Metabolites in human pancreatic ductal adenocarcinoma compared with non-tumor pancreas

Tumour tissue and non-tumor pancreas were taken from patients who had surgery for pancreatic ductal adenocarcinoma and profiled by untargeted liquid chromatography–mass spectrometry. The tumours are dense with fibrous stroma, while non-tumor pancreas is mostly acinar tissue that makes digestive enzymes.

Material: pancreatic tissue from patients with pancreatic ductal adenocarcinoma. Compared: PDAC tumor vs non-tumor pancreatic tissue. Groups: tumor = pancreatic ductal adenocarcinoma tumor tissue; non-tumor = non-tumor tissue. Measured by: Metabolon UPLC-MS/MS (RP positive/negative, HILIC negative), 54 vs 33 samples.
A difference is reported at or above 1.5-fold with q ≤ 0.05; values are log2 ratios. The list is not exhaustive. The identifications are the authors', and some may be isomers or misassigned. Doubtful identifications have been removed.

Of 665 compounds compared, 70 were higher and 129 lower in “tumor” than in “non-tumor”.

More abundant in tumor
Name,Log2 fold change,Replicates agreeing
Cerebronic acid (tentative),+2.8,19/21
Cer 18:0;O2/16:0,+2.1,44/46
Phenylpyruvic acid,+2.0,42/46
"N1,N12-Diacetylspermine",+2.0,37/44
epsilon-(gamma-Glutamyl)lysine,+1.5,49/54
Galactosylhydroxylysine,+1.5,49/54
Maltotetraose,+1.4,46/54
Pro-Hyp,+1.3,46/53
PE 18:0_18:1,+1.2,51/53
Kynurenine,+1.2,48/54
Glutathione disulfide,+1.2,49/54
SM 18:0;O2/14:0 (tentative),+1.2,49/53
5-Hydroxylysine,+1.2,42/45
1-Methylnicotinamide,+1.1,49/54
C-Glycosyltryptophan,+1.1,50/54
SM 18:1;O2/16:0;O,+1.1,50/54
7alpha-Hydroxy-3-oxo-4-cholestenoic acid,+1.1,38/48
Tyr-Gly,+1.1,30/41
beta-Alanine,+1.1,46/53
Hypotaurine,+1.0,51/54
Dihydroxyacetone phosphate,+1.0,34/43
Gly-Leu,+1.0,21/28
Indolelactic acid,+1.0,43/48
2-Hydroxynervonic acid (tentative),+1.0,42/49
Pyroglutamine (tentative),+1.0,48/54
N-Acetyltaurine,+1.0,46/54
PE P-16:0/18:1 (tentative),+0.9,50/54
Taurine,+0.9,52/54
N1-Acetylspermidine or N8-Acetylspermidine,+0.9,43/54
2-Hydroxyisocaproic acid,+0.9,37/40
Sphinganine,+0.9,47/53
3-Hydroxy-3-methylglutaric acid,+0.9,49/54
Val-Leu,+0.8,24/32
Quinolinic acid,+0.8,39/51
PE 18:0_20:4,+0.8,49/54
1-Carboxyethylvaline,+0.8,41/53
CAR 10:0,+0.8,33/45
1-Carboxyethylisoleucine,+0.8,43/53
CAR 8:0,+0.8,45/54
3-(3-Amino-3-carboxypropyl)uridine (tentative),+0.8,36/39
PE P-18:0/18:1,+0.8,45/54
Ile-Hyp (tentative),+0.8,34/43
Sphingosine,+0.8,48/54
N-Acetylglucosaminylasparagine,+0.8,47/54
1-Carboxyethylphenylalanine,+0.8,40/53
N-Formylkynurenine,+0.8,33/47
"5alpha-Androstane-3beta,17beta-diol disulfate",+0.8,22/29
PE 16:0_18:1,+0.7,49/54
SM 18:0;O2/16:0 (tentative),+0.7,51/54
CAR 22:4 (tentative),+0.7,40/47
N1-Acetylspermine,+0.7,39/48
"1,7-Dimethyluric acid",+0.7,20/24
CAR 4:0,+0.7,43/54
Indoxyl sulfate,+0.7,38/51
Xanthosine 5'-monophosphate,+0.7,36/43
CAR 22:3 (tentative),+0.7,38/46
Sedoheptulose 7-phosphate,+0.7,43/54
Aconitic acid,+0.7,40/51
"N1,N8-Diacetylspermidine (tentative)",+0.7,36/49
CAR 6:0,+0.7,46/54
CAR 18:0,+0.7,42/54
CAR 22:2 (tentative),+0.7,37/47
3-Hydroxyisovalerylcarnitine,+0.6,42/54
ADP-ribose,+0.6,38/51
PS 18:0_18:1,+0.6,50/54
Dihydrouracil,+0.6,42/54
Phenyllactic acid,+0.6,42/49
1-Carboxyethylleucine,+0.6,40/53
4-Hydroxyphenyllactic acid,+0.6,44/54
Ergothioneine,+0.6,39/54

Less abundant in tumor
Compound,Log2 fold change,Replicates agreeing
MG 22:6,-3.7,42/46
MG 16:1 (tentative),-3.6,40/51
MG 18:2,-3.4,41/54
MG 14:0,-3.4,42/52
MG 18:1,-3.0,42/54
MG 14:1,-3.0,25/30
MG 18:3,-2.8,26/31
MG 17:1 (tentative),-2.8,28/34
Docosahexaenoic acid,-2.5,45/54
MG 20:3,-2.4,42/51
MG 15:0,-2.3,32/37
Linoleic acid,-2.3,45/54
MG 20:4,-2.3,43/53
FA 18:3,-2.3,46/54
EPA,-2.2,46/54
FA 22:5,-2.2,45/54
MG 16:0,-2.2,44/54
LPE P-18:1 (tentative),-2.1,45/54
LPS 16:0 (tentative),-2.1,44/51
LPE P-16:0 (tentative),-2.0,44/54
Succinylcarnitine,-2.0,47/51
Glycodeoxycholic acid,-2.0,37/46
Palmitoleic acid,-1.9,45/54
FA 22:4,-1.9,44/52
LPE 16:0,-1.9,44/54
LPE 18:1,-1.9,42/54
LPS 18:0 (tentative),-1.9,46/54
Mannonic acid (tentative),-1.8,48/54
LPS 18:2 (tentative),-1.8,39/43
FA 16:3,-1.8,44/48
FA 17:1,-1.8,45/54
Oleic acid or Vaccenic acid,-1.8,45/54
Guanidoacetic acid,-1.8,46/54
Arachidonic acid,-1.7,44/54
Cystathionine,-1.7,31/37
gamma-Glu-Ala,-1.7,44/53
FA 22:3 (tentative),-1.7,42/51
Taurodeoxycholic acid,-1.7,29/39
FA 24:6,-1.7,32/39
FA 16:2,-1.7,45/54
N-Acetylaspartylglutamic acid,-1.6,42/49
LPI 18:2 (tentative),-1.6,43/49
LPC 18:2,-1.6,50/54
LPI 16:0 (tentative),-1.6,47/54
LPE 18:0 (tentative),-1.6,42/54
FA 20:1,-1.6,45/54
Cystine,-1.6,33/42
LPC 20:4 (tentative),-1.6,45/50
LPE 18:2 (tentative),-1.6,44/54
LPE 18:0,-1.6,42/54
LPE P-18:0 (tentative),-1.6,42/54
FA 19:1,-1.6,45/54
Myristic acid,-1.5,45/54
4-Hydroxyglutamic acid,-1.5,29/35
SM 38:2;O2 (tentative),-1.5,43/53
Adenylosuccinic acid,-1.5,34/43
LPI 18:1,-1.5,49/54
MG 17:0,-1.5,21/26
LPG 18:0,-1.5,43/50
LPC 16:0,-1.5,47/54
LPC 16:0 (tentative),-1.5,48/54
Maltose,-1.5,41/54
FA 20:3,-1.5,43/54
Lauric acid,-1.4,47/54
FA 14:1,-1.4,45/53
Mead acid,-1.4,45/53
Saccharopine,-1.4,23/24
gamma-Glu-Gln,-1.4,45/54
LPG 16:0 (tentative),-1.3,46/53
gamma-Glu-His,-1.3,41/45
Stearidonic acid,-1.3,24/27
Cytidine,-1.3,42/52
gamma-Glu-Gly,-1.3,42/51
Palmitic acid,-1.3,45/54
gamma-Glu-Glu,-1.3,43/54
SM 38:1;O2 (tentative),-1.2,43/54
13-HODE or 9-HODE,-1.2,42/54
N-Acetylaspartic acid,-1.2,40/54
LPC 16:1 (tentative),-1.2,45/53
"Adenosine 3',5'-diphosphate",-1.2,34/40
Glucose,-1.1,39/54
LPC P-16:0 (tentative),-1.1,44/53
FA 12:1,-1.1,47/53
Pyridoxamine,-1.1,15/17
Hercynine (tentative),-1.1,23/29
12-HETE,-1.1,37/49
LPC 18:0,-1.1,46/54
PI 18:0_18:2,-1.1,38/48
PI 18:0_18:1 (tentative),-1.0,27/35
Cysteic acid,-1.0,26/32
3'-UMP,-1.0,21/28
Pyroglutamic acid,-1.0,50/54
Heptadecanoic acid,-1.0,47/54
SM 39:1;O2 (tentative),-1.0,36/50
FA 22:1,-0.9,42/54
PC P-16:0/18:2 (tentative),-0.9,42/54
LPC 18:1,-0.9,44/54
Mannose,-0.9,29/37
PC 16:0_18:2,-0.9,45/54
2'-CMP or 3'-CMP,-0.9,41/54
LPS 18:1,-0.9,44/54
LPG 18:2 (tentative),-0.9,48/54
PI 16:0_18:1 (tentative),-0.9,29/38
Glycerol 3-phosphate,-0.9,42/54
Glycerophosphoethanolamine,-0.8,40/54
Fructoselysine,-0.8,42/54
CAR 10:0;OH,-0.8,47/53
Pentadecanoic acid,-0.8,46/54
Glycerol,-0.8,49/54
Glycerophosphocholine,-0.8,46/54
SM 18:1;O2/22:0 (tentative),-0.8,40/54
NAD+,-0.8,40/54
LPI 18:0,-0.8,46/54
Succinyladenosine,-0.8,38/52
GDP-fucose,-0.7,33/39
Hydroxytrimethyllysine (tentative),-0.7,44/52
Betaine,-0.7,48/54
FA 22:2,-0.7,43/54
"2',3'-Cyclic UMP",-0.7,37/50
Pantothenic acid,-0.7,45/54
Thioproline,-0.7,39/54
SM 18:1;O2/22:1 or SM 18:2;O2/22:0 or SM 16:1;O2/24:1 (tentative),-0.7,42/54
Arachidic acid,-0.7,44/54
Adenosine 2'-phosphate,-0.6,34/44
Ornithine,-0.6,43/54
LPG 18:1 (tentative),-0.6,44/54
FA 22:3,-0.6,37/51
Nonadecanoic acid,-0.6,43/54
N-Acetylglutamine,-0.6,45/53

Acetylated polyamines such as N1,N12-diacetylspermine, ceramides and sphingoid bases, kynurenine and 1-methylnicotinamide are higher in tumours, as are collagen-derived products such as hydroxylysine and Pro-Hyp, which fits a collagen-rich stroma. Monoacylglycerols, free fatty acids and lysophospholipids are much lower in tumours. Much of that difference may come from lipolysis by the lipase-rich acinar tissue of non-tumor pancreas, and adjacent pancreas from cancer patients varies a lot in its makeup.